## Positive-mode heart lipids in the high-fat diet plus L-NAME HFpEF mouse model versus controls

Mice were given a high-fat diet combined with the nitric oxide synthase inhibitor L-NAME, a combination that induces heart failure with preserved ejection fraction (HFpEF). The study links this model to impaired mitochondrial fatty acid oxidation and to lipid accumulation in the heart. Heart tissue from these mice and from controls was profiled by LC-MS/MS in positive ion mode.

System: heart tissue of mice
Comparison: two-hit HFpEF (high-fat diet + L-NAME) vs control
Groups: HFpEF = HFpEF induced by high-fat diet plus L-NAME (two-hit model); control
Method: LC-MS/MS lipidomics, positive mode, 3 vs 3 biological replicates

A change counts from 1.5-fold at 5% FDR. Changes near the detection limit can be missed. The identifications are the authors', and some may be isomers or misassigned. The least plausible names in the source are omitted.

Of 100 compounds compared, 20 were higher and 12 lower in “HFpEF” than in “control”.

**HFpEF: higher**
TG 16:0_18:0_18:1: 6.3-fold; TG 18:0_18:0_18:1: 5.1-fold; PC 18:0_22:4: 4.3-fold; DG 18:0_18:1: 4.2-fold; DG 18:1_18:1: 4.1-fold; DG 16:0_18:1: 3.6-fold; CAR 18:1: 2.5-fold; TG 14:0_16:0_18:1: 2.5-fold; PC 18:0_18:1: 2.2-fold; TG 14:0_16:0_18:0: 2.2-fold; TG 18:0_18:1_18:1: 2-fold; CE 22:6: 1.8-fold; CAR 18:0: 1.8-fold; Cer 18:1;O2/18:0: 1.8-fold; CL 36:4_38:6: 1.7-fold; CL 36:4_38:5: 1.7-fold; PE 18:0_18:1: 1.7-fold; CE 18:1: 1.5-fold; PI 38:5: 1.5-fold; PE 16:0_20:4: 1.5-fold.

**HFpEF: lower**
LPC 22:6: 3.8-fold; PC 22:6_22:6: 3-fold; PC 18:2_22:6: 2.5-fold; DG 18:2_18:2: 2.5-fold; BMP 18:2_18:2: 2.2-fold; PC 18:2_18:2: 2.1-fold; TG 16:0_18:2_22:6: 1.9-fold; PE 16:1_22:6: 1.9-fold; LPC 14:0: 1.8-fold; CL 36:4_40:8: 1.7-fold; PI 36:2: 1.7-fold; PI 40:6: 1.6-fold.

Triacylglycerols and diacylglycerols built from palmitate, stearate and oleate are higher in HFpEF hearts, as are the long-chain acylcarnitines CAR 18:1 and CAR 18:0. This fits neutral lipid accumulation with incomplete fatty acid oxidation. Docosahexaenoate-containing species such as LPC 22:6 and PC 22:6_22:6 are lower, a shift that may partly reflect the fatty acid makeup of the high-fat diet.